Title: Metabolites in winter needles of wild-type Chinese cedar (Cryptomeria fortunei), negative-ion LC-MS

Needles were collected in mid-February from 5-year-old trees of a Chinese cedar clone whose needles turn yellowish-brown in winter, the usual overwintering phenotype. Chinese cedar is a conifer valued for terpenoid-rich essential oil from its needles, and winter is when this phenotype differs most from an evergreen mutant. Methanol extracts were profiled by untargeted reverse-phase liquid chromatography–mass spectrometry in negative ion mode.

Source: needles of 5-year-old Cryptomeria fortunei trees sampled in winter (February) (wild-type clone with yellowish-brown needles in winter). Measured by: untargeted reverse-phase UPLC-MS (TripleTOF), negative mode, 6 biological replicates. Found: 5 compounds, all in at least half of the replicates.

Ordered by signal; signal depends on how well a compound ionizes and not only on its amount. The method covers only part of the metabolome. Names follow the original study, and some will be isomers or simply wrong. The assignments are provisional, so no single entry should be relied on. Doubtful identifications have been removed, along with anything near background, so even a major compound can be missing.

- Chlorogenic acid
- Afzelin
- 2-Isopropylmalic acid
- Citrulline
- 4-Hydroxybenzoic acid

Chlorogenic acid, a caffeoylquinic ester of the phenylpropanoid pathway, gives by far the strongest signal of the compounds named. It is followed by the kaempferol rhamnoside afzelin. Signal intensities in untargeted electrospray depend strongly on how well each compound ionizes, so they rank detectability as much as amount.